== Folinic acid ==

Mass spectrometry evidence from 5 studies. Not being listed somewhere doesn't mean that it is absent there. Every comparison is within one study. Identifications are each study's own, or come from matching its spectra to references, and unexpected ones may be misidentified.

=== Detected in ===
cultured cells (Chaetoceros affinis) | 1 study
cultured cells (Gephyrocapsa oceanica) | 1 study
NCI-H28 cells (Homo sapiens) | 1 study
HK-2 cells (Homo sapiens) | 1 study
A2780/DDP cells (Homo sapiens) | 1 study
MIA PaCa-2 cells (Homo sapiens) | 1 study
cultured cells (Prymnesium polylepis) | 1 study

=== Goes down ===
cisplatin-resistant human A2780/DDP ovarian cancer cells | cisplatin (10 µM, 24 h) vs control | 2.6× (n=3)
cultured cells of the raphidophyte Heterosigma akashiwo CCMP2393 | nitrogen stress vs nutrient replete | 4.3× (n=3)